Fecal metabolome of healthy pet cats [1-330 of 660]

Feces were collected from healthy client-owned cats that served as controls in a study of feline chronic enteropathy, and profiled by untargeted liquid chromatography–tandem mass spectrometry. Feces contain undigested diet, host secretions such as bile, and many products of the gut microbiota, so the list mixes host, dietary and bacterial compounds.

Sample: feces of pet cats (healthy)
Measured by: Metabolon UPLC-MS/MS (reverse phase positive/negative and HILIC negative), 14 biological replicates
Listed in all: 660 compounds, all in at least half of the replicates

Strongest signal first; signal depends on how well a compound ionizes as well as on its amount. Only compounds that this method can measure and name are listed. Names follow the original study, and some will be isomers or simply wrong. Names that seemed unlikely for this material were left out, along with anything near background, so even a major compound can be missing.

rank	name	detected_in
1	Deoxycholic acid	14/14
2	Linoleic acid	14/14
3	Palmitic acid	14/14
4	Oleic acid or Vaccenic acid	14/14
5	alpha-Tocopherol	14/14
6	Stearic acid	14/14
7	10-Hydroxystearic acid	14/14
8	Lithocholic acid	14/14
9	Thiamine	14/14
10	Leucine	14/14
11	Isoleucine	14/14
12	Proline	14/14
13	Citrulline	14/14
14	5-Aminopentanoic acid	14/14
15	Alanine	14/14
16	N-Acetylcadaverine	14/14
17	Phenylalanine	14/14
18	5-Aminovaleric acid betaine	14/14
19	Deoxycarnitine	14/14
20	2-Piperidone	14/14
21	Glutamic acid	14/14
22	Oxindole-3-acetic acid	14/14
23	Methionine	14/14
24	Valine	14/14
25	Lysine	14/14
26	Choline	14/14
27	Palmitoleic acid	14/14
28	Nicotinic acid	14/14
29	Carotene diol	14/14
30	Tyramine	14/14
31	Imidazolepropionic acid	14/14
32	Glucose	14/14
33	13-Methylmyristic acid	14/14
34	Cadaverine	14/14
35	Sulfate (tentative)	14/14
36	3-(3-Hydroxyphenyl)propanoic acid	14/14
37	N-Acetylglucosamine or N-Acetylgalactosamine	14/14
38	Threonine	14/14
39	Arachidonic acid	14/14
40	Tryptophan	14/14
41	N-Acetylhistamine	14/14
42	FA 18:3	14/14
43	Pipecolic acid	14/14
44	Oleamide	14/14
45	Serine	14/14
46	Histamine	14/14
47	Tyrosine	14/14
48	Dehydrolithocholic acid	14/14
49	Valeric acid	14/14
50	alpha-Tocopherol acetate	14/14
51	Myristic acid	14/14
52	Pantothenic acid	14/14
53	Stearoyl ethanolamide	14/14
54	Sphingosine	14/14
55	Equol	14/14
56	2-Hydroxyglutaric acid	14/14
57	Hydrocinnamic acid	14/14
58	Aspartic acid	14/14
59	Glutamine	14/14
60	Xanthine	14/14
61	Methylsuccinic acid	14/14
62	N-Acetylputrescine	14/14
63	Succinic acid	14/14
64	4-Pyridoxic acid	14/14
65	13-HODE or 9-HODE	14/14
66	Malonic acid	14/14
67	Cholic acid	14/14
68	Pentadecanoic acid	14/14
69	Sphinganine	14/14
70	Lactic acid	14/14
71	FA 20:3	14/14
72	Tryptamine	14/14
73	3-Hydroxy-3-methylglutaric acid	14/14
74	trans-4-Hydroxyproline	14/14
75	Glyceric acid	14/14
76	Ribose	14/14
77	Cer 18:1;O2/16:0	14/14
78	Linoleoyl ethanolamide	14/14
79	Ursodeoxycholic acid	14/14
80	Formiminoglutamic acid	14/14
81	N-Acetylaspartic acid	14/14
82	Isovaleric acid	14/14
83	Putrescine	14/14
84	MG 18:1	14/14
85	Asparagine	14/14
86	MG 16:0	14/14
87	gamma-Tocopherol or beta-Tocopherol	14/14
88	Malic acid	14/14
89	beta-Alanine	14/14
90	Urocanic acid	14/14
91	Orotic acid	14/14
92	Fumaric acid	14/14
93	Adenine	14/14
94	Glycine	14/14
95	Uracil	14/14
96	Deoxycholic acid sulfate	11/14
97	Methionine sulfoxide	14/14
98	Bilirubin	14/14
99	2-Hydroxypalmitic acid	14/14
100	3-Hydroxybutyric acid	14/14
101	Oleoyl ethanolamide	14/14
102	beta-Cryptoxanthin	13/14
103	2-Oxoglutaric acid	14/14
104	FA 14:1	14/14
105	FA 20:1	14/14
106	Arabinose	14/14
107	Desaminotyrosine	14/14
108	Heptadecanoic acid	14/14
109	Lauric acid	14/14
110	7-Methylguanine	14/14
111	FA 20:2	14/14
112	MG 18:2	14/14
113	Salicylic acid	14/14
114	Glutaric acid	14/14
115	Betaine	14/14
116	Phenylacetic acid	14/14
117	Guanine	14/14
118	N6,N6,N6-Trimethyllysine	14/14
119	EPA	14/14
120	Creatinine	14/14
121	Oxindole	14/14
122	FA 17:1	14/14
123	5alpha-Pregnan-3alpha,20beta-diol disulfate	14/14
124	beta-Sitosterol	14/14
125	Maltose	14/14
126	3-Ureidopropionic acid	14/14
127	Pyridoxamine	14/14
128	Phosphate	14/14
129	9,10-DiHOME	14/14
130	12,13-DiHOME	14/14
131	Ursocholic acid	14/14
132	FA 22:5	14/14
133	Ornithine	14/14
134	3beta,7alpha-Dihydroxy-5-cholestenoic acid	14/14
135	Arachidic acid	14/14
136	Cholesterol	14/14
137	Taurine	14/14
138	3-Hydroxyvaleric acid	14/14
139	Docosahexaenoic acid	14/14
140	Cer 18:0;O2/16:0	14/14
141	15-Methylpalmitic acid	14/14
142	Xylose	13/14
143	N-Acetylglutamic acid	14/14
144	Hypoxanthine	14/14
145	ADMA or SDMA	14/14
146	Caproic acid	14/14
147	Methylmalonic acid	14/14
148	Genistein	14/14
149	3-Dehydrosphinganine	14/14
150	Carnitine	14/14
151	Cer 18:1;O2/18:0 (tentative)	14/14
152	Cholest-4-en-3-one	14/14
153	Isoursodeoxycholic acid	14/14
154	Cer 18:1;O2/18:1 (tentative)	14/14
155	4-Hydroxybenzoic acid	12/14
156	Pyroglutamic acid	14/14
157	N-Acetylproline	14/14
158	Stachydrine	14/14
159	2-Hydroxy-3-methylbutyric acid	14/14
160	Mead acid	14/14
161	Gly-Val	14/14
162	DG 18:2_18:2 (tentative)	14/14
163	N1,N8-Diacetylspermidine (tentative)	14/14
164	2,3-Dihydroxy-2-methylbutanoic acid	12/14
165	Val-Leu	14/14
166	3-Aminoisobutyric acid	14/14
167	Nicotinic acid riboside	14/14
168	Trigonelline	14/14
169	Ursodeoxycholic acid sulfate	14/14
170	N6-Formyllysine	14/14
171	Uridine	14/14
172	7-Ketolithocholic acid	13/14
173	Leu-Ala	14/14
174	FA 16:2	14/14
175	Ile-Gly	14/14
176	Phenethylamine	14/14
177	Daidzein	14/14
178	12-Methyltridecanoic acid	12/14
179	2-Hydroxymyristic acid	14/14
180	Arginine	14/14
181	Azelaic acid	14/14
182	2-Hydroxybutyric acid or 2-Hydroxyisobutyric acid	14/14
183	Anserine	14/14
184	FA 22:4	11/14
185	Histidine	14/14
186	DG 18:1_18:2	14/14
187	Taurocholic acid	14/14
188	gamma-Tocotrienol	14/14
189	N-Acetyltaurine	14/14
190	N-Acetylglutamine	14/14
191	N1-Acetylspermidine or N8-Acetylspermidine	12/14
192	Benzoic acid	14/14
193	Homocitrulline	14/14
194	7-Ketodeoxycholic acid	14/14
195	Indole-3-acetic acid	14/14
196	Gln-Leu	14/14
197	Cer 18:1;O2/16:0;OH	14/14
198	Pyruvic acid	14/14
199	Thymine	14/14
200	Piperidine	14/14
201	Glucuronic acid	14/14
202	4-Hydroxyphenylacetic acid	14/14
203	Suberic acid	14/14
204	Gly-Leu	14/14
205	Enterolactone	14/14
206	N-Formylanthranilic acid	14/14
207	N-Acetylthreonine	13/14
208	Carboxyethyl-GABA	14/14
209	Deoxyadenosine	14/14
210	Gly-Ile	14/14
211	N-Acetylmethionine	14/14
212	Val-Gly	14/14
213	3-Hydroxyisovaleric acid	14/14
214	delta-Tocopherol	14/14
215	1-Methylhistamine	14/14
216	Capric acid	14/14
217	FA 22:1	14/14
218	Phytosphingosine	14/14
219	Ethylmalonic acid	14/14
220	Thymidine	14/14
221	Ketoleucine	14/14
222	N-Acetylasparagine	14/14
223	Fructose	13/14
224	Maltotriose	14/14
225	N5-Acetylornithine	14/14
226	Nicotianamine	13/14
227	SM 34:1;O2	14/14
228	Erythronic acid (tentative)	14/14
229	Cytidine	14/14
230	Uric acid	14/14
231	Mevalonic acid	14/14
232	N-Acetylmuramic acid	14/14
233	3-Methyl-2-oxobutanoic acid	14/14
234	N2-Acetylornithine	14/14
235	p-Cresol sulfate	14/14
236	D-Urobilin	14/14
237	1-Methylxanthine	14/14
238	Sulfocholic acid	12/14
239	Ala-Leu	14/14
240	Mesobilirubinogen	14/14
241	6-Oxolithocholic acid	12/14
242	1-Methyl-4-imidazoleacetic acid	14/14
243	Deoxyinosine	14/14
244	Octadecenedioic acid (tentative)	14/14
245	PC 16:0_18:1	14/14
246	Creatine	14/14
247	N-Methylproline	14/14
248	Pyridoxal	14/14
249	Fucose	14/14
250	Pregnanolone sulfate or Allopregnanolone sulfate	12/14
251	Cer 38:1;O2 (tentative)	14/14
252	Mannose	13/14
253	2-Hydroxyphenylacetic acid	14/14
254	Gentisic acid	14/14
255	Taurodeoxycholic acid	13/14
256	5alpha-Pregnan-3beta,20beta-diol disulfate (tentative)	14/14
257	Pregnenolone sulfate	14/14
258	Cysteine	14/14
259	N-Acetyl-beta-alanine	14/14
260	Campesterol	14/14
261	N-Acetyl-3-methylhistidine (tentative)	14/14
262	Palmitoleamide (tentative)	14/14
263	Galacturonic acid	9/14
264	Adenosine	14/14
265	PC 16:0_18:2	14/14
266	Indole-3-propionic acid	14/14
267	4-Guanidinobutanoic acid	14/14
268	Phe-Gly	14/14
269	Adipic acid	14/14
270	4-Methyl-5-thiazoleethanol	14/14
271	Glycerol	14/14
272	alpha-Tocotrienol	14/14
273	Octadecanedioic acid	14/14
274	PC 18:0_18:1	14/14
275	3-Methyl-2-oxovaleric acid	14/14
276	2-Hydroxyadipic acid	14/14
277	N-Acetylmethionine sulfoxide	14/14
278	Glycitein	12/14
279	N-Methylalanine	14/14
280	3-Ureidoisobutyric acid	14/14
281	Trimethylamine N-oxide	14/14
282	Kynurenic acid	14/14
283	Riboflavin	14/14
284	Enterodiol	14/14
285	Stearidonic acid	14/14
286	Cer 17:1;O2/16:0 (tentative)	14/14
287	7alpha-Hydroxycholestenone	14/14
288	2-Hydroxyeicosanoic acid (tentative)	14/14
289	Cer 18:1;O2/17:0 (tentative)	14/14
290	Dihydroferulic acid	14/14
291	Deoxycytidine	14/14
292	4-Ureidobutyric acid	14/14
293	12-Ketochenodeoxycholic acid	13/14
294	Tricarballylic acid	14/14
295	Taurochenodeoxycholic acid	12/14
296	Hexadecanedioic acid	14/14
297	N-Acetylhistidine	14/14
298	Inosine	14/14
299	DIMBOA	13/14
300	5-Hydroxylysine	14/14
301	3-Hydroxyhexadecanoic acid	12/14
302	Nicotinamide riboside	14/14
303	Ferulic acid	14/14
304	Isohyodeoxycholic acid	14/14
305	Undecanoic acid	14/14
306	3-Methylglutaconic acid	13/14
307	DG 16:0_18:2 (tentative)	14/14
308	2-Isopropylmalic acid	12/14
309	FA 16:3	14/14
310	4-Acetamidobutanoic acid	14/14
311	gamma-Glu-Leu	14/14
312	Hyocholic acid	13/14
313	Deoxyuridine	14/14
314	Methylguanidine	14/14
315	N-Acetylglucosamine 6-sulfate	11/14
316	Nonadecanoic acid	14/14
317	DG 18:2_18:3 (tentative)	14/14
318	Propionylglutamine	14/14
319	2,3-Dihydroxyisovaleric acid	14/14
320	3-Hydroxyphenylacetic acid	14/14
321	N6-Carboxymethyllysine	14/14
322	Isocaproic acid	10/14
323	1-Methylnicotinamide	11/14
324	Pyroglutamine (tentative)	14/14
325	Phe-Ala	14/14
326	Ribulonic acid or Xylulonic acid (tentative)	8/14
327	Quinic acid	14/14
328	Nicotinamide	14/14
329	Anandamide	14/14
330	FA 19:1 (tentative)	14/14

The secondary bile acids deoxycholic and lithocholic acid, which gut bacteria make from host bile acids, rank at the top along with long-chain fatty acids and free amino acids. Bacterial amino-acid breakdown products such as 5-aminopentanoic acid, N-acetylcadaverine and 2-piperidone are prominent. Diet-derived compounds also appear, including alpha-tocopherol acetate, a feed additive, and equol, which bacteria make from soy isoflavones.